== Polar metabolites in root exudates of field-grown Poa pratensis (GC-MS) ==

Young Kentucky bluegrass (Poa pratensis) plants grown for about three months in German grassland plots were dug up. Their roots were washed and placed in water for two hours to collect exuded compounds. The exudates were dried, silylated and profiled by untargeted gas chromatography–mass spectrometry. Compounds also present in water and chemical blanks were excluded.

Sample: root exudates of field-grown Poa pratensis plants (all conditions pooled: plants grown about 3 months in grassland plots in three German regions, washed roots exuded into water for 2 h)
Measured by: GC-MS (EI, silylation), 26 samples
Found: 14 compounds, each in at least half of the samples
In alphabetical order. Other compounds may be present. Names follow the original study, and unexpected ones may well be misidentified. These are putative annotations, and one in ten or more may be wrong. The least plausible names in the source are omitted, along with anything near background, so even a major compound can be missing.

Adenine: seen in 15 of 26; Adenosine: seen in 18 of 26; beta-Alanine: seen in 16 of 26; Digalactosylglycerol; GABA: seen in 25 of 26; Gluconic acid; Melibiose: seen in 23 of 26; Ornithine or Citrulline: seen in 13 of 26; Pinitol: seen in 18 of 26; Rhamnose: seen in 24 of 26; scyllo-Inositol: seen in 18 of 26; Shikimic acid: seen in 25 of 26; Syringic acid: seen in 14 of 26; Tyrosine: seen in 23 of 26.

The annotated compounds are mostly small polar primary metabolites: sugars and sugar alcohols such as melibiose, rhamnose, pinitol and scyllo-inositol, amino acids and amines such as GABA, beta-alanine and tyrosine, and the purines adenine and adenosine. Shikimic and syringic acids, from the shikimate pathway, are also detected. Roots came from non-sterile field soil, so root-associated microbes may contribute to what was collected.